Title: High-fat versus control diet: intestinal-content metabolites of largemouth bass (negative mode)

Largemouth bass (Micropterus salmoides) were fed either a high-fat diet or a control diet, and their intestinal contents were compared by untargeted reverse-phase LC-MS in negative ion mode. Each replicate pools the contents of several fish. Gut contents carry feed remnants, bile and microbial products, so part of any difference can come directly from the different feed formulations.

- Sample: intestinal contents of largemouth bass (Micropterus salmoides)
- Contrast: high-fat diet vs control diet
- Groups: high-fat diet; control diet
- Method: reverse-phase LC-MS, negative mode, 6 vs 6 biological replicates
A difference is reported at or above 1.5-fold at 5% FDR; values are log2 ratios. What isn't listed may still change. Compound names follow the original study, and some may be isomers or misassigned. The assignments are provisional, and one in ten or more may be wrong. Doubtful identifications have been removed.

Of 99 compounds compared, 11 were higher and 6 lower in “high-fat diet” than in “control diet”.

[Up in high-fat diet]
- LPC 18:2 — +1.8, q=1e-05
- Glyceric acid — +1.7, q=0.005
- Xanthosine — +1.7, q=0.0003
- Orotic acid — +1.7, q=0.03
- gamma-Glu-Glu — +1.5, q=0.005
- Gln-Glu — +1.4, q=0.0006
- gamma-Glu-Gly — +1.3, q=0.01
- LPC 18:3 — +1.2, q=0.0009
- Glu-Ala — +1.0, q=0.003
- Hexadecanedioic acid — +0.8, q=0.02
- Xanthurenic acid — +0.8, q=0.02

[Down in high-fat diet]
- N-Acetylglutamic acid — -2.4, q=5e-06
- Guanosine — -1.7, q=0.0004
- LPE 16:1 — -1.5, q=0.04
- Uridine — -1.4, q=0.0004
- N-Acetyltyrosine — -1.0, q=0.01
- LPE 14:0 — -0.9, q=0.02

Lysophosphatidylcholines (LPC 18:2, LPC 18:3) and several glutamyl peptides are higher on the high-fat diet, while guanosine, uridine and N-acetylglutamic acid are lower. Because the two feeds differ in ingredients, some of these shifts may reflect diet composition rather than host or microbial responses.